# Epicardial versus abdominal subcutaneous adipose tissue lipids in wild-type Wuzhishan pigs

Epicardial fat lies directly on the heart muscle beneath the visceral pericardium, with no fascia separating the two. Here it was compared with abdominal subcutaneous fat from the same adult female wild-type Wuzhishan miniature pigs, collected after a 24-hour fast. Lipids were profiled by reversed-phase LC-MS in positive-ion mode.

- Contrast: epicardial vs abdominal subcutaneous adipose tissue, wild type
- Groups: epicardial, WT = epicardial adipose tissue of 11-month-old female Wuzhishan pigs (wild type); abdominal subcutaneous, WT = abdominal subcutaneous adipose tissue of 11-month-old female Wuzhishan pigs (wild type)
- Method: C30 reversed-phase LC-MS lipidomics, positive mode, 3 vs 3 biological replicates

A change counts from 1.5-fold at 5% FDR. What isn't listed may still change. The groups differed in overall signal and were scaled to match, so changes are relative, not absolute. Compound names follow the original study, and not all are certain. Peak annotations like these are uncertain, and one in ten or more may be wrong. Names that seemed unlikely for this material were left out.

Of 63 compounds tested, 4 were higher and none lower in “epicardial, WT” than in “abdominal subcutaneous, WT”.

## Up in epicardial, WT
name,fold
PS 18:0_20:4,11×
LPE 22:4,8.3×
PC 18:0_22:4,5.3×
PE P-18:0/22:4,4×

All four lipids that are higher in epicardial fat are membrane phospholipids carrying arachidonate (20:4) or adrenate (22:4) chains, including a plasmalogen and a lysophosphatidylethanolamine. This points to a larger share of membranes from cells other than lipid-filled adipocytes. Epicardial fat adjoins the myocardium, so some heart tissue in the samples cannot be ruled out.